## Serum metabolites of stable COPD patients who exacerbate infrequently (Homo sapiens, negative ion mode)

Serum was collected from older adults with chronic obstructive pulmonary disease in a stable phase, at least four weeks after any flare-up, who had averaged fewer than two acute exacerbations a year over the previous two years. A targeted panel of small molecules was measured by liquid chromatography with tandem mass spectrometry in multiple reaction monitoring mode, detecting compounds that form negative ions. This list covers organic acids, fatty acids, lysophospholipids, bile acids and related metabolites.

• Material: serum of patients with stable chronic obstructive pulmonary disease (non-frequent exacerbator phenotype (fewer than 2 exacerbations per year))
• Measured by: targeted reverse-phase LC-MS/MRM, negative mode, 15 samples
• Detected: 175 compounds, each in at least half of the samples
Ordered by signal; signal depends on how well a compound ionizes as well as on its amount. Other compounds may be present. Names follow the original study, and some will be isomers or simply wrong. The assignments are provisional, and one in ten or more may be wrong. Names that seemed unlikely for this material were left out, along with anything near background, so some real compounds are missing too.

• Uric acid
• LPE 18:2
• Citric acid
• FA 18:1
• FA 18:2
• Palmitic acid
• FA 20:4
• FA 16:1
• FA 18:3
• Glycodeoxycholic acid sulfate
• 3-Hydroxybutyric acid
• Lactic acid
• Indoxyl sulfate
• 2-Hydroxy-3-methylbutyric acid
• Succinic acid
• LPE 18:1
• Hypoxanthine
• FA 22:6
• Xanthine
• LPE 22:6
• Behenic acid
• FA 20:3
• Citrulline
• Hydroxyisocaproic acid
• Myristic acid
• Taurine
• Azelaic acid
• Threonic acid
• Malic acid
• FA 22:4
• Phenylacetylglutamine
• LPE 18:3
• Salicylic acid
• Indolelactic acid
• S1P
• LPE 20:3
• Fumaric acid
• LPG 18:2
• FA 16:2
• Hippuric acid
• 12-Ketolithocholic acid sulfate
• Glycochenodeoxycholic acid
• LPE 22:5
• Arginine
• LPI 18:2
• Sulfolithocholylglycine
• 2,3-Dihydroxybenzoic acid
• Acetoacetic acid
• Uridine
• Chenodeoxycholic acid sulfate
• Hexose
• Methylsuccinic acid
• Glycochenodeoxycholic acid sulfate
• Taurochenodeoxycholic acid
• Glycocholic acid
• LPE 16:1
• Ketoleucine
• 4-Hydroxyphenylacetic acid
• 4-Hydroxyphenyllactic acid
• Phenyllactic acid
• Lithocholic acid sulfate
• 12-HETE
• Octadecanedioic acid
• Sebacic acid
• Suberic acid
• 2-Oxohexanoic acid
• Threonine
• N-Acetylalanine
• Pentadecanoic acid
• Mevalonic acid
• Lauric acid
• Xanthurenic acid
• Sedoheptulose phosphate
• TXB2
• gamma-Glu-Ala
• Pyroglutamic acid
• Caffeic acid
• N-Acetylserine
• Adipic acid
• Deoxycholic acid
• Carbamoylaspartic acid
• Salicyluric acid
• Cinnamoylglycine
• Glycodeoxycholic acid
• EPA
• 4-Pyridoxic acid
• Glyceric acid
• Taurohyocholic acid
• FA 5:0
• Benzoic acid
• 2-Oxoglutaric acid
• Kynurenic acid
• 2-Isopropylmalic acid
• 2-Hydroxyglutaric acid
• Allantoic acid
• N-Acetylglutamic acid
• Mannose
• Aconitic acid
• myo-Inositol
• Pantothenic acid
• Citramalic acid
• Argininosuccinic acid
• Allantoin
• Pseudouridine
• 2,3-Bisphosphoglyceric acid
• Glucuronic acid
• Isocitric acid
• 4-Ethyl-2-methoxyphenol
• Taurocholic acid
• Sulfocholic acid
• FA 13:0
• Gluconic acid
• Caproic acid
• N-Acetylaspartic acid
• 13-HODE
• Lignoceric acid
• Guanosine
• Pyruvic acid
• LPE 22:4
• Acetic acid
• 2-Aminoadipic acid
• Xanthosine
• Cortisone
• Capric acid
• Fructose 6-phosphate
• Caprylic acid
• Taurolithocholic acid 3-sulfate
• 3-Hydroxymyristic acid
• Dihydroorotic acid
• N-Formylmethionine
• 12-Ketolithocholic acid
• LPI 18:3
• 3-Methyl-2-oxobutanoic acid
• 7-Ketolithocholic acid
• 4-Aminobenzoic acid
• Vanillylmandelic acid
• S-Adenosylhomocysteine
• Ile-Ile
• Hexose phosphate
• Phosphoenolpyruvic acid
• Isovalerylglycine
• Glycerol 3-phosphate
• Pyridoxal 5'-phosphate
• 4-Hydroxyphenylpyruvic acid
• Fructose 1,6-bisphosphate
• Gluconolactone
• ADP
• 11-HETE
• Dihydroxy bile acid glucuronide
• N-Acetylneuraminic acid
• 6-Ketolithocholic acid
• Ribose 5-phosphate
• Indole-3-carboxaldehyde
• 5-Hydroxytryptophan
• 15-HETE
• N-Acetyltryptophan
• Propionic acid
• 14,15-DiHETrE
• Thymidine
• 13,14-dihydro-15-keto-PGF2alpha
• Glucose 1-phosphate
• Hyocholic acid
• LTB4 [detected in 14 of 15]
• cAMP
• 11,12-DiHETrE
• UMP
• Folic acid
• Deoxyribose phosphate
• LPC 22:5
• Dihydroxyacetone phosphate
• Taurocholic acid 3-sulfate
• Pyrophosphate
• 3-Methylthiopropionic acid
• Thiamine pyrophosphate [detected in 14 of 15]
• Sucrose

Uric acid leads the list, followed by the lysophosphatidylethanolamine LPE 18:2, citric acid and free long-chain fatty acids. Gut microbial co-metabolites such as indoxyl sulfate, phenylacetylglutamine and hippuric acid are also present, along with conjugated and sulfated bile acids. Intensity depends strongly on how well each compound ionizes, so ranks are not a direct guide to concentration. Salicylic acid may reflect aspirin use.